## Cer 36:0;O2

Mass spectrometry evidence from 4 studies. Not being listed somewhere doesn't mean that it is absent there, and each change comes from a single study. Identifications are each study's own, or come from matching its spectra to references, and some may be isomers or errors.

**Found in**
• heart left ventricle (Homo sapiens): 1 study
• esophageal squamous cell carcinoma cells (Homo sapiens): 1 study
• heart (Mus musculus): 1 study
• brown adipose tissue (Mus musculus): 1 study